== Coumaroyl glucoside ==

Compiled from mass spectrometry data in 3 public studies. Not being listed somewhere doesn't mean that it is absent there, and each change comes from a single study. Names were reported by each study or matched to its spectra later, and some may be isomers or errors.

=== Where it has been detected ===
- needle (Pinus nigra) [1 study]
- phloem (Populus tremula) [1 study]
- xylem fibers (Populus tremula) [1 study]
- xylem ray cells (Populus tremula) [1 study]
- berry (Ribes nigrum) [1 study]